## Metabolites in Lactobacillus plantarum JYLP326 culture supernatant (positive ion mode)

Lactobacillus plantarum strain JYLP326 was grown in culture, and the supernatant was examined by untargeted reverse-phase LC-MS/MS in positive ion mode. The work screened probiotic strains for anticancer benefit when combined with gefitinib, which blocks EGFR signalling in non-small cell lung cancer. Medium leftovers and bacterial products both contribute to the profile.

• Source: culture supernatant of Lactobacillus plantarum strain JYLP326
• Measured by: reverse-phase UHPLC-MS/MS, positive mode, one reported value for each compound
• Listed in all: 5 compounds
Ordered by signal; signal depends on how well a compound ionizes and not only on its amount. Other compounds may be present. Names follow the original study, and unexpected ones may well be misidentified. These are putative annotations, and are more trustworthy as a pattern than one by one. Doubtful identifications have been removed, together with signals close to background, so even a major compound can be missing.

• Hypoxanthine
• 4-Aminobenzoic acid
• 2-Oxoglutaric acid
• N-Acetylglucosamine
• UDP

Hypoxanthine and 4-aminobenzoic acid are the strongest identified signals. 2-Oxoglutaric acid, a central metabolite linking amino acid and carbon metabolism, is also detected.